Inositol phosphate

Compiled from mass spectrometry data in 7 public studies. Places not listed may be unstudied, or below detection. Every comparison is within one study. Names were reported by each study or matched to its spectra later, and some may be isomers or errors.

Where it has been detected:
seed (Arabidopsis thaliana) — 1 study
cultured cells (Chlamydomonas reinhardtii) — 1 study
blood plasma (Homo sapiens) — 1 study
colon contents (Mus musculus) — 1 study
grain flour (Triticum aestivum) — 1 study
hot spring microbial mat (microbial community) — 1 study

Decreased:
treated spikelets with rachis from flowering ears of Triticum aestivum; deoxynivalenol vs water mock at 24 h, near-isogenic line C4: 1.7x (n=5)